# Metabolites in fine roots of field-grown hoary plantain (Plantago media) from a grassland biodiversity experiment

Fine roots (under 2 mm) of hoary plantain were dug from plots of a long-running grassland biodiversity experiment in Germany, washed free of soil and freeze-dried. The plots differ in how many plant species grow together. Extracts in aqueous methanol were profiled by untargeted reversed-phase LC-MS in positive ion mode, with names assigned computationally from fragmentation spectra.

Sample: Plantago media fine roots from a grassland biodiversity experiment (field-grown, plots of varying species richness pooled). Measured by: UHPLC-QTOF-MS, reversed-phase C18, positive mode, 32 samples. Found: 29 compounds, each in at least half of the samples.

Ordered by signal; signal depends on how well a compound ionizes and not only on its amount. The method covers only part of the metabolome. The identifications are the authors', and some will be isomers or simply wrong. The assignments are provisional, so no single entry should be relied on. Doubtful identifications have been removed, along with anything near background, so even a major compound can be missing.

| Rank | Metabolite |
| --- | --- |
| 1 | Oleanolic acid |
| 2 | Vanillic acid |
| 3 | LPE 18:2 |
| 4 | Glutamic acid |
| 5 | Plantamajoside |
| 6 | LPC 16:0 |
| 7 | LPE 18:3 |
| 8 | 13-HOTrE |
| 9 | LPE 16:0 |
| 10 | Arginine |
| 11 | 13-OxoODE |
| 12 | Tyrosine |
| 13 | MGMG 18:2 |
| 14 | Aspartic acid |
| 15 | Pantothenic acid |
| 16 | LPC 18:3 |
| 17 | Asparagine |
| 18 | LPE 18:1 |
| 19 | Adenine |
| 20 | Sinapic acid |
| 21 | 3-O-Feruloylquinic acid |
| 22 | Phenylacetic acid |
| 23 | LPE 18:0 |
| 24 | Pyridoxine |
| 25 | Verminoside |
| 26 | Roseoside |
| 27 | Abscisic acid glucose ester |
| 28 | Vanillin |
| 29 | 1-O-Sinapoylglucose |

Plantamajoside, a phenylethanoid glycoside characteristic of Plantago, ranks among the top five. The iridoid glycoside verminoside is also present, alongside oleanolic acid, vanillic acid and lysophospholipids. Field roots carry attached microbes and mycorrhizal fungi, which may contribute some signal.